## Metabolite differences between stems and mature leaves of Kalanchoe fedtschenkoi

Stem tissue and mature leaves of the succulent Kalanchoe fedtschenkoi were compared by gas chromatography-mass spectrometry of trimethylsilyl derivatives. Both were sampled 4 h after lights came on in a 12 h light/12 h dark cycle. The leaves perform crassulacean acid metabolism: they store CO2 overnight as malic acid and draw it down during the day.

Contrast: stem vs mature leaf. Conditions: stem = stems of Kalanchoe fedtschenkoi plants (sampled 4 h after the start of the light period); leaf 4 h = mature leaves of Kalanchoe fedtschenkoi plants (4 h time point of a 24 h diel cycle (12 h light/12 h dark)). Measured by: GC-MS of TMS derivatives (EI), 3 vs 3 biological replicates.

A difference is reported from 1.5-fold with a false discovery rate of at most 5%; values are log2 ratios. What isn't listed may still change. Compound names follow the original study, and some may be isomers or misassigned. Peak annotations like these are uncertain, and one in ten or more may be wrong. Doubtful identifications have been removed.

Of 33 compounds tested, 13 were higher and 14 lower in “stem” than in “leaf 4 h”.

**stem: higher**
• Gallocatechin; +4.5, 3/3 agree
• myo-Inositol; +3.5, 3/3 agree
• Gallic acid; +3.0, 3/3 agree
• GABA; +2.8, 3/3 agree
• Glucose; +2.8, 3/3 agree
• Galactose; +2.8, 3/3 agree
• Stigmasterol; +2.4, 3/3 agree
• beta-Sitosterol; +2.3, 3/3 agree
• Linoleic acid; +1.7, 3/3 agree
• Myo-inositol phosphate; +1.4, 3/3 agree
• Pyroglutamic acid; +1.3, 3/3 agree
• Glucose 1-phosphate; +1.3, 3/3 agree
• Palmitic acid; +0.8, 3/3 agree

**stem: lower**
• Isocitric lactone; -5.4, 3/3 agree
• Glyceric acid; -5.2, 3/3 agree
• 2-Oxoglutaric acid; -5.2, 2/2 agree
• cis-Aconitic acid; -4.5, 3/3 agree
• Malic acid; -4.3, 3/3 agree
• Citric acid; -3.7, 3/3 agree
• Fumaric acid; -3.2, 3/3 agree
• Maleic acid; -3.2, 3/3 agree
• Succinic acid; -2.6, 3/3 agree
• Ribitol; -2.4, 3/3 agree
• Phytol; -1.7, 3/3 agree
• Xylitol; -1.0, 3/3 agree
• alpha-Linolenic acid; -0.9, 3/3 agree
• Glycerol 3-phosphate; -0.6, 3/3 agree

Many organic acids are strongly lower in stems, including isocitric lactone, 2-oxoglutaric, cis-aconitic, malic and citric acids, and so is glyceric acid. Gallocatechin, gallic acid, myo-inositol and GABA are higher in stems. Leaf acid levels vary over the day-night cycle, so the size of the acid differences depends on when the leaves were sampled.